# Polar metabolites through fruit development in wild-type Ailsa Craig tomato and the rin, nor and Cnr non-ripening mutants

Fruit of the tomato cultivar Ailsa Craig and of three mutants in the same background were harvested at intervals during development, then daily around the time wild-type fruit begin to change colour (breaker). The three mutants block normal ripening. rin affects a MADS-box transcription factor, nor affects a NAC-domain transcription factor, and Cnr is an epigenetic change at the promoter of an SBP-box transcription factor gene. Polar ethanol–water extracts of dried fruit were analysed by reversed-phase liquid chromatography–tandem mass spectrometry in positive ion mode, without targeting particular compounds.

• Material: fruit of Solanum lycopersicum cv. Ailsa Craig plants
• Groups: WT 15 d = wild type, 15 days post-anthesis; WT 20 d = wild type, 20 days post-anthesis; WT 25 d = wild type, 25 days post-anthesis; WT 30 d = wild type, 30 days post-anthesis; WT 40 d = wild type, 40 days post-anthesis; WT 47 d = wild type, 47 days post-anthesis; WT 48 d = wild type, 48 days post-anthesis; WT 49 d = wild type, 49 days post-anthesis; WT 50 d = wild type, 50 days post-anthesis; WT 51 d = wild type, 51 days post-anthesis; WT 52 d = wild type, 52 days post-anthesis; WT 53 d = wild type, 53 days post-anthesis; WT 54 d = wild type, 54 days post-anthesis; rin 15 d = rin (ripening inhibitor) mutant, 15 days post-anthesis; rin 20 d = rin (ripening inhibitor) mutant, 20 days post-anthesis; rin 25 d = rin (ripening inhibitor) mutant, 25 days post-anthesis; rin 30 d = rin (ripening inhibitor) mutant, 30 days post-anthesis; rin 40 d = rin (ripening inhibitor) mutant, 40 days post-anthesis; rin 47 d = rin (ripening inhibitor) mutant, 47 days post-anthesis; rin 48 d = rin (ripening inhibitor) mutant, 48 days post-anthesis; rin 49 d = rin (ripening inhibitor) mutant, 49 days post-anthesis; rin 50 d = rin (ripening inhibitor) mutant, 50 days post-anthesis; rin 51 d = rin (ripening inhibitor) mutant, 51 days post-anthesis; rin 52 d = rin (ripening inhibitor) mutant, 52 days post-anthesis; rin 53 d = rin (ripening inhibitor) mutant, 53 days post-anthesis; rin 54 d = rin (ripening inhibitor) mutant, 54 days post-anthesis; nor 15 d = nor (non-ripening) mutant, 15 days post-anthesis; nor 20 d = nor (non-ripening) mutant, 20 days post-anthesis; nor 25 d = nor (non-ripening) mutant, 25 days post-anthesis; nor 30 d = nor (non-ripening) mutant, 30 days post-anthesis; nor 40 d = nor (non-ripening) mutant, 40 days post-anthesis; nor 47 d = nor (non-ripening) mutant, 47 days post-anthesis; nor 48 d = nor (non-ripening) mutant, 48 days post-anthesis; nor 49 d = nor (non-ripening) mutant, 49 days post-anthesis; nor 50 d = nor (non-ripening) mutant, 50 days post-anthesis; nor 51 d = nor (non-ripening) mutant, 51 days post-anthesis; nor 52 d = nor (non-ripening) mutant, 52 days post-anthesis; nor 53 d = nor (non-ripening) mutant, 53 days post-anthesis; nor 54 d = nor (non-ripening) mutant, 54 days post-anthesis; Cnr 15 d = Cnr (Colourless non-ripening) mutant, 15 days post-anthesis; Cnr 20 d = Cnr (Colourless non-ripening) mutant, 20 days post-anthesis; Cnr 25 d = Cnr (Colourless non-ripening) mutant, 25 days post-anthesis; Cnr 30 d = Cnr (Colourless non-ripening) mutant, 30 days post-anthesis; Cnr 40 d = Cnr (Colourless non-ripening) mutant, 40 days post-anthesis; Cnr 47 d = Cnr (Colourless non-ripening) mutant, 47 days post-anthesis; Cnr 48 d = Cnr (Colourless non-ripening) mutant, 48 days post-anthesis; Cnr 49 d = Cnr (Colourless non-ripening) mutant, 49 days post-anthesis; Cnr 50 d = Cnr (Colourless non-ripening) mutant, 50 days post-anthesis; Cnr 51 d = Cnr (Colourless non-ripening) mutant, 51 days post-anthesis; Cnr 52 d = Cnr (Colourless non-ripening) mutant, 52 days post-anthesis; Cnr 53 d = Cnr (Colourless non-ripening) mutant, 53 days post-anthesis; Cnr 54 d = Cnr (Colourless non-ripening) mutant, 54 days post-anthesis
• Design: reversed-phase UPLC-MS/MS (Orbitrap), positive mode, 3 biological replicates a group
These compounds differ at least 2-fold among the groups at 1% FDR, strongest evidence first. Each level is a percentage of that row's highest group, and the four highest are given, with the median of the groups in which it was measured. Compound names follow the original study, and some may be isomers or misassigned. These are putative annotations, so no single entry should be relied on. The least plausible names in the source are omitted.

• Chlorogenic acid: WT 15 d (100), nor 15 d (92), rin 15 d (87), Cnr 15 d (64), median of 52 (22)
• Guanosine: Cnr 50 d (100), Cnr 54 d (81), Cnr 47 d (81), Cnr 52 d (75), median of 52 (10)
• Fructose: Cnr 52 d (100), Cnr 48 d (99), WT 51 d (98), Cnr 51 d (91), median of 52 (65)
• Citric acid: rin 54 d (100), WT 54 d (92), WT 48 d (92), WT 51 d (89), median of 52 (54)
• Arginine: nor 54 d (100), WT 15 d (91), nor 15 d (88), WT 48 d (88), median of 52 (53)
• Isoleucine: WT 20 d (100), nor 30 d (89), nor 20 d (89), rin 50 d (89), median of 52 (62)

Chlorogenic acid is highest in the youngest wild-type fruit, and isoleucine peaks early as well. The day numbers of the sample records run from 47 to 54 for the daily late-stage harvests, but the published description places these harvests at 49 to 56 days after anthesis, so late-stage ages may be offset by about two days. Samples were acquired in three run batches, and the first batch differed noticeably from the other two, which may add to the spread between replicates.